Metabolites detected by GC-MS in leaves of Withania somnifera (Ashwagandha)

Mature leaves were collected from field-grown Withania somnifera (Ashwagandha) of the high-withanolide cultivar NMITLI-118, grown for four months before caging. Some plants had been caged with the leaf-feeding beetle Henosepilachna vigintioctopunctata for 15 days, and others were caged without beetles. Freeze-dried leaf powder was extracted in aqueous methanol and analysed by gas chromatography–mass spectrometry after silylation, a method suited to small polar primary metabolites rather than large glycosylated steroids such as withanolides.

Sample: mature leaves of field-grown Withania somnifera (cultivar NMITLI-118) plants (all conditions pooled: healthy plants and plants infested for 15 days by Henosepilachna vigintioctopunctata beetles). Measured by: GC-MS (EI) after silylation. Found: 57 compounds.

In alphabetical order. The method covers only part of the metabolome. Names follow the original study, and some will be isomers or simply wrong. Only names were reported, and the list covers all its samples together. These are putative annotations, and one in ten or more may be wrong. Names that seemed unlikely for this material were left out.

- 1,5-Anhydroglucitol
- 2-Oxoglutaric acid
- 4-Hydroxybenzoic acid
- Alanine
- Arabinose
- Ascorbic acid
- Caffeic acid
- Chlorogenic acid
- Citric acid
- Dihydrouracil
- Erythronic acid
- Erythrulose
- FA 18:3
- Ferulic acid
- Fructose
- Fructose 6-phosphate
- Fumaric acid
- Galactaric acid
- Galactonic acid
- Glucose
- Glutaric acid
- Glyceric acid
- Glycerol
- Glycerol glycoside
- Glycolic acid
- Hydroxyglutaric acid
- Lactic acid
- Leucine
- Maleic acid
- Malic acid
- MG 16:0
- myo-Inositol
- Myristic acid
- Oxalic acid
- Palmitic acid
- Pentitol
- Phytol
- Pipecolic acid
- Proline
- Protocatechuic acid
- Pyroglutamic acid
- Ribose
- Sedoheptulose
- Serine
- Shikimic acid
- Sorbitol
- Stearic acid
- Succinic acid
- Sucrose
- Threitol
- Threonine
- Trehalose
- Tryptophan
- Uridine
- Valine
- Vanillic acid
- Xylitol

The list spans central metabolism: sugars and sugar alcohols, the tricarboxylic acid cycle intermediates citrate, 2-oxoglutarate, succinate, fumarate and malate, and several amino acids. Shikimic acid appears alongside its downstream phenolic acids (4-hydroxybenzoic, protocatechuic, vanillic, caffeic, ferulic and chlorogenic acid), tracing the route into phenylpropanoids. Names come from spectral library matching and are not tied to one condition.